Lipid changes in human Calu-3 airway epithelial cells 12 hours after influenza A(H1N1)pdm09 infection

Calu-3 is a human lung adenocarcinoma line with bronchial epithelial features that is widely used to model respiratory virus infection. The cells were infected with a clinical isolate of pandemic H1N1 influenza A virus at a multiplicity of infection of 1, or mock-infected. Cellular lipids were extracted 12 hours later and profiled by reversed-phase UPLC-Q-TOF mass spectrometry in positive ion mode, with intensities normalized to DNA content. Sphingomyelin, the lipid at the centre of this work, is hydrolysed by sphingomyelinase to ceramide and is a major component of plasma membrane domains used by enveloped viruses.

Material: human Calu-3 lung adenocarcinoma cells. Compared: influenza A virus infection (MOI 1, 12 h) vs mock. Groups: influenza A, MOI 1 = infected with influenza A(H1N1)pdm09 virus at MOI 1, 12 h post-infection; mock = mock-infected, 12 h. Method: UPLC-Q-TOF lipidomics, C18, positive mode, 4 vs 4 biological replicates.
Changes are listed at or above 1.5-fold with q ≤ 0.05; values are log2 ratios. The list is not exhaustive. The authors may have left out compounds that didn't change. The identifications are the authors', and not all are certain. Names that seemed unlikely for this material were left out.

Of 46 compounds tested, none was higher and 17 lower in “influenza A, MOI 1” than in “mock”.

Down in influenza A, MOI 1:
compound	log2_fold_change	same_direction_in
LPC O-18:0	-0.8	4/4
LPC O-16:0	-0.8	4/4
CAR 16:0	-0.8	4/4
LPC 14:0	-0.8	4/4
Docosahexaenoic acid	-0.7	4/4
LPE 22:6	-0.7	4/4
LPC 22:6	-0.7	4/4
LPE 20:4	-0.7	4/4
CAR 14:0	-0.7	4/4
LPE 16:1	-0.7	4/4
LPE 18:2	-0.7	4/4
LPE 18:0	-0.6	4/4
SM 32:0;O2	-0.6	4/4
PC O-16:0/22:6	-0.6	4/4
SM 34:2;O2	-0.6	4/4
LPC 18:0	-0.6	4/4
SM 32:1;O2	-0.6	4/4

All of the listed changes are decreases, and all are modest at 1.5- to 1.8-fold. They cover lysophosphatidylcholines, including ether-linked species, and lysophosphatidylethanolamines, along with long-chain acylcarnitines, docosahexaenoic acid, an ether-linked phosphatidylcholine and several sphingomyelins. Only a small set of annotated features was tested, so this is not a survey of the whole lipidome.